Serum amino acids and amines in HBeAg-negative chronic hepatitis B compared with healthy people

Serum from treatment-naive patients in the HBeAg-negative hepatitis phase of chronic hepatitis B was compared with serum from healthy controls. Although HBeAg is no longer present in this phase, viral DNA remains above 2,000 IU/ml and alanine aminotransferase is abnormal, reflecting ongoing liver inflammation. Amino acids and biogenic amines were quantified by targeted LC-MS/MS after AccQ-Tag derivatization.

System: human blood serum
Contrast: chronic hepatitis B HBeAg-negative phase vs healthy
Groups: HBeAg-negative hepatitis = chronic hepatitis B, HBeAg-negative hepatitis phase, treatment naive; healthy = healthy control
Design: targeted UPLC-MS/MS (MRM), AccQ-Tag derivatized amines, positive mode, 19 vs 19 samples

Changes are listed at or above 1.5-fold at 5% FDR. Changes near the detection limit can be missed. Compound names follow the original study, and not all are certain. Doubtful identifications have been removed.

Of 24 compounds compared, none was higher and 1 lower in “HBeAg-negative hepatitis” than in “healthy”.

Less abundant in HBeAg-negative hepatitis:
{"name": "Saccharopine", "factor": "1.5×", "consistent_replicates": "17/19"}

Saccharopine decreases. It is an intermediate of lysine degradation that is formed mostly in liver mitochondria, and it varies widely from patient to patient in this group.